**Polar and lipid metabolites in leaves of wild soybean (Glycine soja) ecotype GS1 under normal potassium**

Seedling leaves of wild soybean ecotype GS1, a wild relative of cultivated soybean, were grown with a normal potassium supply and extracted with methanol–chloroform. The extracts were derivatized by methoximation and silylation and analysed by GC-MS, which captures mainly sugars, organic acids, amino acids and fatty acids. This ecotype serves as the comparison line for a barren-tolerant ecotype in a study of low-potassium tolerance.

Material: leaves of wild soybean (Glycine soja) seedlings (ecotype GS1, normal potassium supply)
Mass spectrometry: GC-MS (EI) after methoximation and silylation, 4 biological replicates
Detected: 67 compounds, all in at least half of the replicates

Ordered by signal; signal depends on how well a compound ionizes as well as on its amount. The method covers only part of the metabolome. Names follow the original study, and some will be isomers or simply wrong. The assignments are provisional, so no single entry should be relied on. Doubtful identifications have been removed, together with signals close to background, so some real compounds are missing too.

Metabolite,Seen in
Malic acid,4/4
Fructose,4/4
Sucrose,4/4
GABA,4/4
Malonic acid,4/4
Citric acid,4/4
Alanine,4/4
Sedoheptulose,4/4
Pyroglutamic acid,4/4
Succinic acid,4/4
Palmitic acid,4/4
Ethanolamine,4/4
Serine,4/4
Ribose,4/4
Stearic acid,4/4
Glycerol,4/4
myo-Inositol,4/4
Phosphate,3/4
Maltose,4/4
Aspartic acid,4/4
Fumaric acid,4/4
Shikimic acid,4/4
Glucose 1-phosphate,4/4
Phenylalanine,4/4
Phytol,4/4
Glyceric acid,4/4
Glycine,4/4
Threonic acid,4/4
Valine,4/4
Asparagine,4/4
Allantoic acid,4/4
Isoleucine,4/4
Threonine,4/4
Linolenic acid,4/4
Leucine,3/4
Ascorbic acid,4/4
Isocitric acid,4/4
Lactic acid,4/4
Proline,4/4
Glucose,4/4
Glutamic acid,4/4
Ferulic acid,4/4
Xylose,4/4
Glycolic acid,4/4
4-Hydroxycinnamic acid,4/4
beta-Alanine,4/4
2-Oxoglutaric acid,3/4
Caffeic acid,4/4
Salicylic acid,4/4
Glucose 6-phosphate,3/4
Oleic acid,4/4
Galactinol,4/4
Oxalic acid,4/4
Homoserine,3/4
Linoleic acid,4/4
Uracil,4/4
4-Hydroxybenzoic acid,4/4
Galacturonic acid,3/4
6-Phosphogluconic acid,4/4
Pipecolic acid,3/4
Glycerol 1-phosphate,4/4
Myristic acid,4/4
Uridine,4/4
Daidzein,4/4
Fructose 6-phosphate,2/4
Raffinose,2/4
Trehalose,4/4

Malic acid, fructose and sucrose lead the list, followed by GABA and malonic acid, which legumes are known to accumulate. TCA-cycle acids such as citric, succinic and fumaric acid are well represented, along with membrane fatty acids and the chlorophyll side-chain alcohol phytol.